Metabolites detected in fasting serum of pregnant women with prior gestational diabetes (positive-ion LC-MS)

Serum drawn after an overnight fast at 8–12 and 24–28 weeks of gestation from multiparous women with a history of gestational diabetes was analysed by untargeted liquid chromatography–mass spectrometry in positive ion mode. Compounds were annotated by matching accurate mass and fragment spectra against reference databases. The page lists names reported for all samples pooled, without amounts.

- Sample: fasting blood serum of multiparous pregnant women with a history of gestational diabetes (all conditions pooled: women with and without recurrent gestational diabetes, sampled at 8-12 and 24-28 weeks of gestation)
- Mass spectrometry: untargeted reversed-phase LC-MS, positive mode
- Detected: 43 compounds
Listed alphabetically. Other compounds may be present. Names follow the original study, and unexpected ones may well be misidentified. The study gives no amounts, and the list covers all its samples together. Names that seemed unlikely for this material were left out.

- 1-Methylhistidine
- 25-Hydroxyvitamin D3
- Arginine
- Bilirubin
- Biliverdin
- Caffeine
- Carnitine
- Citrulline
- Corticosterone
- Cortisol
- Cortisone
- Creatine
- Creatinine
- Ergothioneine
- gamma-Glu-Leu
- Histidine
- Homoarginine
- Hydroxyproline
- Hypoxanthine
- Indole-3-acetic acid
- Indoleacrylic acid
- Indolelactic acid
- Inosine
- Kynurenine
- Lysine
- Methionine
- N6,N6,N6-Trimethyllysine
- Paraxanthine
- Phenylalanine
- Pipecolic acid
- Pro-Hyp
- Proline
- Pyroglutamic acid
- Retinol
- Serine
- Sphingosine
- Stachydrine
- Theobromine
- Threonine
- Trigonelline
- Tryptophan
- Tyrosine
- Valine

Positive-ion detection captures mainly amino acids and nitrogen-containing compounds, such as carnitine, creatine, creatinine, kynurenine and the tryptophan-derived indoles (indole-3-acetic, indolelactic and indoleacrylic acids), some of which are made by gut bacteria. Caffeine and its metabolites paraxanthine and theobromine, together with dietary ergothioneine (made by fungi and bacteria) and the plant compounds stachydrine and trigonelline, reflect diet. Steroids (cortisol, cortisone, corticosterone), retinol, 25-hydroxyvitamin D3 and the haem breakdown products bilirubin and biliverdin are also represented.